## Lipids detected by negative-mode HILIC LC-MS in human left ventricular heart tissue

Left ventricular heart tissue from boys with Barth syndrome and from adult non-failing donor hearts was freeze-dried, extracted and analysed for lipids. Barth syndrome is caused by loss of the TAFAZZIN acyltransferase, which remodels monolysocardiolipin into mature cardiolipin, the signature lipid of the inner mitochondrial membrane. HILIC chromatography separates lipids by head-group class, and negative ionization favours anionic and ethanolamine-containing phospholipids.

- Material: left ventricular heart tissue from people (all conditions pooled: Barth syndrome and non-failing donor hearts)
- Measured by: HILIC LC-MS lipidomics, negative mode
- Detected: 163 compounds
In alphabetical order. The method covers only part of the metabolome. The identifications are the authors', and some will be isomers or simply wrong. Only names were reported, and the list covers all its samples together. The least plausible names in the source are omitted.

BMP 32:1; BMP 32:2; BMP 34:1; BMP 34:2; BMP 34:3; BMP 36:1; BMP 36:2; BMP 36:3; BMP 36:4; BMP 36:5; BMP 38:2; BMP 38:3; BMP 38:4; BMP 38:5; BMP 38:6; BMP 38:7; BMP 40:3; BMP 40:4.
BMP 40:5; BMP 40:6; BMP 40:7; BMP 40:8; BMP 42:6; BMP 42:8; GM3 42:1;O2; LPE 16:0; LPE 17:0; LPE 18:0; LPE 18:1; LPE 18:2; LPE 18:3; LPE 20:0; LPE 20:1; LPE 20:2; LPE 20:3; LPE 20:4.
LPE 20:5; LPE 22:4; LPE 22:5; LPE 22:6; LPE O-16:1 or LPE P-16:1; LPE O-16:2 or LPE P-16:1; LPE O-17:1 or LPE P-17:1; LPE O-18:1 or LPE P-18:1; LPE O-18:2 or LPE P-18:1; LPE O-20:1 or LPE P-20:0; LPG 16:0; LPG 18:1; LPG 18:2; LPG 20:2; LPG 20:3; LPG 20:4; LPG 22:4; LPG 22:5.
LPG 22:6; PE 30:0; PE 32:0; PE 32:1; PE 32:2; PE 34:0; PE 34:1; PE 34:2; PE 34:3; PE 34:4; PE 35:1; PE 35:2; PE 36:0; PE 36:1; PE 36:2; PE 36:3; PE 36:4; PE 36:5.
PE 38:1; PE 38:2; PE 38:3; PE 38:4; PE 38:5; PE 39:4; PE 39:5; PE 39:6; PE 40:5; PE 40:6; PE 40:7; PE 40:8; PE 42:10; PE 42:4; PE 42:5; PE 42:6; PE 42:7; PE O-32:1 or PE P-32:1.
PE O-32:2 or PE P-32:2; PE O-33:1 or PE P-33:1; PE O-34:1 or PE P-34:1; PE O-34:2 or PE P-34:2; PE O-34:3 or PE P-34:3; PE O-34:4 or PE P-34:4; PE O-35:2 or PE P-35:2; PE O-35:3 or PE P-35:3; PE O-36:1 or PE P-36:1; PE O-36:2 or PE P-36:2; PE O-36:3 or PE P-36:3; PE O-36:4 or PE P-36:4; PE O-36:5 or PE P-36:5; PE O-36:6 or PE P-36:6; PE O-37:4 or PE P-37:4; PE O-37:5 or PE P-37:5; PE O-37:6 or PE P-37:6; PE O-38:2 or PE P-38:2.
PE O-38:3 or PE P-38:3; PE O-38:4 or PE P-38:4; PE O-38:5 or PE P-38:5; PE O-38:6 or PE P-38:6; PE O-38:7 or PE P-38:7; PE O-38:8 or PE P-38:8; PE O-39:5 or PE P-39:5; PE O-39:6 or PE P-39:6; PE O-39:7 or PE P-39:7; PE O-40:4 or PE P-40:4; PE O-40:5 or PE P-40:5; PE O-40:6 or PE P-40:6; PE O-40:7 or PE P-40:7; PE O-40:8 or PE P-40:8; PE O-42:5 or PE P-42:5; PE O-42:6 or PE P-42:6; PE O-42:7 or PE P-42:7; PE O-42:8 or PE P-42:8.
PG 30:0; PG 32:0; PG 32:1; PG 32:2; PG 33:1; PG 34:0; PG 34:2; PG 34:3; PG 35:1; PG 36:1; PG 36:2; PG 36:3; PG 36:4; PG 38:2; PG 38:3; PG 38:4; PG 38:5; PG 38:6.
PG 40:6; PG 40:7; PI 32:1; PI 34:2; PI 35:2; PI 36:1; PI 36:2; PI 36:3; PI 36:4; PI 37:4; PI 38:2; PI 38:4; PI 38:5; PI 38:6; PI 39:4; PI 40:4; PI 40:5; PI 40:6.
PI 40:7.

The list covers phosphatidylethanolamines and their lyso forms, phosphatidylglycerols, phosphatidylinositols, lysophosphatidylglycerols and bis(monoacylglycero)phosphates, many with polyunsaturated chains. Ether-linked ethanolamine lipids are listed as alkyl-or-plasmalogen alternatives because the two cannot be told apart by mass alone. Bis(monoacylglycero)phosphates share their mass with phosphatidylglycerols and are separated only by retention time.